== Serum metabolites over 8 h after alpelisib dosing in mice on chow, purified or ketogenic diets ==

Mice fed standard chow, a purified control diet or a purified ketogenic diet were given the PI3K-alpha inhibitor alpelisib orally, and serum was sampled by tail snip before dosing and at 1, 2, 4 and 8 hours. Chow is rich in plant phytochemicals such as soyasaponins, which the study links to induction of the liver drug-metabolizing enzyme CYP3A11; the ketogenic diet is high in fat and nearly carbohydrate-free. Contrary to the usual account that the ketogenic diet boosts PI3K inhibitors by lowering insulin, the study finds the effect unrelated to macronutrients and due instead to the lack of chow phytochemicals.

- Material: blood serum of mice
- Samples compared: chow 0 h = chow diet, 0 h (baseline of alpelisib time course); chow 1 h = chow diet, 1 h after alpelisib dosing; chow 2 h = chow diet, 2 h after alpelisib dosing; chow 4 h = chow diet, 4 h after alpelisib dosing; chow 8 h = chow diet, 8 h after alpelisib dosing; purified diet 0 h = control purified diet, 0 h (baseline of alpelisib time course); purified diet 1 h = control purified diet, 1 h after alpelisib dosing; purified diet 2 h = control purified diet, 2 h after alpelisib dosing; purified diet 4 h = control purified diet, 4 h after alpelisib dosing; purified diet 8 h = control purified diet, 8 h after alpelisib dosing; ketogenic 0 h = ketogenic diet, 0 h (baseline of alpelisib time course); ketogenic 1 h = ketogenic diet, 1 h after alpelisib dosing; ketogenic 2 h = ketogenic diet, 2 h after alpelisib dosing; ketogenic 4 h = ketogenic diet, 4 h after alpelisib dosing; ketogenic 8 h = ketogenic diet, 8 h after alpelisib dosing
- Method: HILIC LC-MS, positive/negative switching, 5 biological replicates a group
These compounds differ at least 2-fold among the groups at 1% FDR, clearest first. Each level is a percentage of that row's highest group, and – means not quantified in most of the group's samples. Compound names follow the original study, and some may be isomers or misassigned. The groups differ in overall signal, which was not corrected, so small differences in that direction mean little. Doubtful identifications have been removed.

name	chow 0 h	chow 1 h	chow 2 h	chow 4 h	chow 8 h	purified diet 0 h	purified diet 1 h	purified diet 2 h	purified diet 4 h	purified diet 8 h	ketogenic 0 h	ketogenic 1 h	ketogenic 2 h	ketogenic 4 h	ketogenic 8 h
Alpelisib	<1	46	49	20	4	5	100	94	62	37	2	67	62	45	35
Cresol sulfate	<1	<1	<1	2	1	79	89	100	90	48	19	27	43	20	31
Hippuric acid	40	38	20	7	100	1	<1	<1	<1	2	3	3	2	2	2
4-Hydroxybenzoic acid	2	2	2	2	100	1	2	2	2	4	2	2	2	1	2
Catechol sulfate	11	8	3	2	100	<1	1	<1	<1	<1	<1	<1	<1	<1	<1
3-Hydroxybutyric acid	10	7	7	12	2	3	11	19	32	5	19	46	68	91	100
p-Cresol glucuronide	3	1	3	3	2	69	100	99	54	19	10	18	18	12	19
Hydrocinnamic acid	13	13	11	7	100	3	3	3	3	3	3	3	4	4	5
Phenylacetic acid	40	45	41	18	100	2	3	3	3	4	3	3	3	3	3
3-Hydroxy-3-methylglutaric acid (tentative)	8	12	15	14	13	15	30	39	51	47	47	64	61	78	100
FA 22:4	15	18	21	20	8	51	56	84	100	17	21	25	31	30	31
Acetylglycine	44	51	58	100	17	16	42	68	75	6	41	45	61	84	73
Inosine	59	5	2	4	29	100	45	29	9	24	<1	1	1	1	1
Phenol sulfate	79	78	100	100	46	5	3	3	1	2	19	18	24	21	23
Methionine sulfoxide	10	9	10	8	100	8	8	8	5	63	7	9	9	9	15
FA 20:5	80	100	96	70	53	14	13	17	22	13	18	16	20	16	17
PE P-18:0/20:4	1	8	52	19	37	5	72	66	2	100	1	39	87	25	71
Methionine	15	17	18	13	61	17	15	13	10	100	13	16	15	15	26
Acetoacetic acid	4	8	6	16	21	10	19	37	48	39	44	43	65	100	92
4-Acetamidobutanoic acid	62	68	56	86	35	28	57	91	100	7	28	46	66	85	88
Cholesterol sulfate	15	16	16	23	29	36	34	41	49	62	56	51	48	60	100
Isoleucine	22	32	43	43	54	27	39	51	61	100	11	17	32	44	24
LPE 18:2	27	25	23	16	38	20	20	16	13	43	68	44	37	33	100
Valine	22	27	36	35	45	25	32	42	49	100	12	15	23	31	18
FA 20:2	28	32	39	39	13	38	39	44	46	12	53	64	61	60	100
PE P-38:6	2	12	84	53	56	14	72	59	6	100	2	36	64	22	73
FA 16:1	56	64	93	75	11	57	79	94	100	32	18	23	24	37	41
Leucine	26	36	45	44	54	30	43	54	60	100	16	25	34	45	22
Proline	19	19	21	18	49	21	19	16	15	100	24	18	24	25	26
PE P-18:0/22:6	3	12	72	30	33	12	51	55	5	67	3	17	70	30	100
Tryptophan	18	30	29	17	47	48	57	43	30	100	15	19	22	13	9
FA 22:6	77	81	93	100	29	46	52	68	86	17	38	44	50	65	54
FA 22:5	82	90	98	91	23	64	79	100	99	21	35	42	53	59	53
PE P-38:5	6	20	89	22	36	6	43	75	8	100	2	5	64	16	77
Lauric acid	14	14	14	18	7	16	15	14	21	10	34	33	34	38	100
FA 18:3	97	100	99	94	40	23	23	25	29	15	26	28	25	31	51
Hexanoylglycine	67	50	59	100	9	18	31	65	59	8	14	16	28	28	32
gamma-Glu-Leu	26	42	62	44	59	17	30	41	52	100	13	20	28	42	21
Kynurenic acid	50	45	29	25	82	100	63	60	22	69	29	19	23	13	11
Tiglylglycine	63	80	98	90	34	38	49	70	100	13	33	42	41	77	59
Phenylpropionylglycine	23	32	29	37	100	31	32	33	36	57	12	16	15	15	20
4-Hydroxyphenyllactic acid	41	29	15	11	16	46	30	36	13	26	100	67	62	25	25
Myristic acid	51	43	45	42	17	44	48	49	49	14	43	44	47	42	100
Cytidine	29	56	100	86	49	34	50	77	99	47	15	30	42	67	54
Ketoleucine	26	34	33	40	40	25	45	62	94	69	21	38	60	100	58
Phenylacetylglycine	18	25	49	52	100	12	26	32	80	80	12	26	48	67	86
Methylhistidine	35	41	31	25	21	53	42	25	31	15	100	88	54	50	53
Threonine	30	29	40	36	74	36	39	37	35	100	18	21	27	36	33
PE 18:1_20:4	8	3	100	50	24	13	49	35	4	39	7	21	36	11	41
PE 18:1_18:2	18	25	48	32	26	2	49	41	8	70	5	20	64	18	100
Ornithine	20	26	45	57	100	15	18	35	59	55	20	27	36	50	40
Glucose	16	30	38	18	22	31	75	65	56	100	20	38	42	31	14
Asparagine	39	22	41	38	88	23	34	35	38	100	33	25	35	46	42
Glyceric acid	32	58	69	46	71	45	69	68	62	100	31	59	70	62	68
PE P-36:4	9	17	86	46	73	10	88	71	11	93	13	32	100	21	88
Phenylalanine	54	66	71	68	95	65	63	64	69	100	35	44	54	59	44
PE 18:0_22:6	4	5	100	34	31	5	67	86	23	76	19	22	81	21	63
LPE 18:1	39	36	43	31	42	66	48	42	41	71	65	48	36	33	100
Thymidine	26	41	79	94	70	29	44	58	98	53	26	41	60	100	83
Aspartic acid	47	51	52	58	100	34	30	27	48	77	21	30	22	37	54
N1-Methyl-4-pyridone-3-carboxamide	27	44	55	100	47	23	37	69	82	32	16	17	20	43	33
Allantoin	84	89	100	99	96	49	73	89	95	34	43	56	69	65	57
FA 20:3	45	55	64	54	25	89	90	97	100	25	42	43	44	48	54
Hexose phosphate	15	38	78	85	100	19	39	43	92	88	11	31	44	61	99
Threonic acid	27	41	58	58	63	46	100	98	71	92	33	45	70	70	67
N-Acetylasparagine	40	50	65	65	100	23	40	29	32	69	37	41	45	45	39
2-Hydroxybutyric acid	20	28	28	35	33	54	59	60	69	86	64	61	73	81	100
Phenyllactic acid	19	21	23	20	59	41	47	58	47	100	26	39	41	37	34
Glycerophosphoethanolamine	22	43	46	49	92	36	36	39	71	70	15	33	41	59	100
gamma-Glu-Gly	77	100	78	59	91	18	22	24	22	31	22	32	31	40	50
Glutamic acid	48	55	66	68	100	40	43	46	75	74	29	38	37	51	76
LPE 20:4	55	50	55	34	31	99	85	96	79	67	82	69	68	69	100
Pantothenic acid	42	36	38	29	53	64	48	39	42	58	100	81	89	73	85
PE 16:0_20:4	8	21	100	44	24	22	80	49	10	85	21	25	41	15	64
Indoxyl sulfate	30	34	31	17	32	100	67	67	31	61	24	24	26	17	17
Isovalerylglycine	40	64	68	100	64	28	40	77	66	55	24	33	34	62	28
Anthranilic acid	17	40	56	61	100	20	40	50	83	59	22	34	61	70	83
Pseudouridine	52	65	91	100	48	47	63	78	98	32	48	64	72	87	57
Inositol	57	58	55	52	100	29	35	26	40	33	34	37	34	40	38
LPC 20:4	33	31	37	26	25	61	100	79	46	63	25	40	59	56	76
Pipecolic acid	74	72	67	58	100	41	34	33	37	30	45	40	38	37	32
PE 16:0_18:2	9	55	98	66	58	16	46	45	21	51	12	32	55	14	100
N-Acetylthreonine	41	43	52	64	63	34	41	45	49	35	39	56	71	100	96
Nicotinamide	36	68	92	93	89	26	43	39	71	49	40	42	74	100	84
3-Methyl-2-oxobutanoic acid	43	48	46	57	49	39	57	70	100	92	37	45	66	97	70
Creatinine	50	61	66	53	80	54	68	65	69	47	76	95	100	95	99
2-Oxoadipic acid	22	24	23	22	37	21	34	35	27	100	19	25	25	22	27
Serine	61	33	63	66	94	52	49	54	65	100	51	42	57	71	60
Lysine	38	43	55	42	67	59	59	51	53	100	34	37	40	47	44
LPC 18:2	44	45	45	39	43	33	42	34	33	45	61	57	44	50	100
PE 16:0_18:1	22	39	87	34	78	16	47	78	31	100	30	28	29	23	86
FA 18:2	83	90	100	87	36	71	67	87	81	50	52	54	58	77	97
Indole-3-propionic acid	33	44	30	33	93	66	42	60	26	100	23	41	45	27	27
PC 16:0_18:2	14	25	49	34	31	26	29	30	15	68	40	24	77	49	100
Aconitic acid	93	91	69	75	100	57	78	54	49	39	61	60	56	44	62
Creatine	47	61	84	100	95	41	49	35	63	77	24	34	48	60	67
Citric acid or Isocitric acid	84	100	88	75	74	52	75	63	74	46	55	80	69	60	75
Cystine	27	50	49	53	88	46	67	45	82	100	48	81	97	88	53
FA 18:1	52	53	61	68	20	62	66	69	75	40	51	54	51	66	100
Alanine	49	61	72	76	96	61	53	46	58	100	40	39	45	49	49
Cysteine-glutathione disulfide	44	67	95	95	100	68	59	61	38	69	23	71	62	45	61
Cer 18:1;O2/24:1	22	31	46	35	18	49	100	65	16	40	14	20	30	28	47
LPI 20:4	59	61	65	41	33	93	72	93	74	73	76	75	76	77	100
Pyroglutamic acid	44	70	100	64	81	37	40	54	63	46	43	52	55	76	69
Pyruvic acid	45	60	50	52	94	77	75	75	94	81	54	71	77	77	100
N-Glycolylneuraminic acid	37	58	72	69	100	58	57	46	63	81	30	38	50	41	73
Citrulline	56	59	67	53	94	50	45	48	53	82	54	85	100	94	80
SM 18:1;O2/16:0	34	26	71	49	52	54	82	80	45	100	30	90	83	34	100
3-Ureidopropionic acid	33	18	29	60	62	16	57	93	100	50	19	34	85	50	45
FA 20:4	42	51	50	51	42	100	88	97	95	61	54	58	55	55	67
Stearic acid	56	55	60	30	66	63	59	49	60	52	79	94	76	100	86
3,4-Dihydroxyphenylacetic acid	58	47	52	45	94	43	59	60	44	100	42	50	45	38	42
4-Pyridoxic acid	40	49	75	51	64	31	49	84	86	47	39	82	100	54	85
5-Hydroxyindoleacetic acid	68	83	69	50	100	61	31	37	59	47	25	22	62	46	41
Palmitic acid	81	83	81	63	48	73	78	75	84	59	72	82	70	81	100
Glycerophosphocholine	74	31	54	49	72	44	43	48	53	74	31	33	33	52	100
2-Oxoglutaric acid	86	86	75	49	91	54	76	65	71	63	71	89	76	73	100
LPC 18:1	40	43	58	52	44	81	75	100	89	64	53	50	44	60	88
Indolelactic acid	56	60	44	30	100	51	42	49	36	71	50	43	54	45	52
N-Acetylaspartic acid	60	83	82	45	72	76	100	53	63	54	57	71	73	76	73

Alpelisib stays lower at every time point in chow-fed mice than on either purified diet, and the ketone bodies 3-hydroxybutyrate and acetoacetate are highest on the ketogenic diet and mostly climb over the 8 hours. Plant-derived aromatic conjugates such as hippuric acid and catechol sulfate peak in chow-fed mice at 8 hours, while cresol sulfate and p-cresol glucuronide are far higher on the purified diets. Membrane phospholipids such as plasmalogen PEs vary erratically between time points, and repeated tail sampling may contribute.